Acteoside

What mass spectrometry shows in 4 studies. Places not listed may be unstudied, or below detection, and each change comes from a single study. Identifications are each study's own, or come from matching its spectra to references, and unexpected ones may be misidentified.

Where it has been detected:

- stem (Fraxinus pennsylvanica)  1 study
- root (Monochasma savatieri)  1 study
- leaf (Osmanthus fragrans)  1 study
- leaf (Plantago lanceolata)  1 study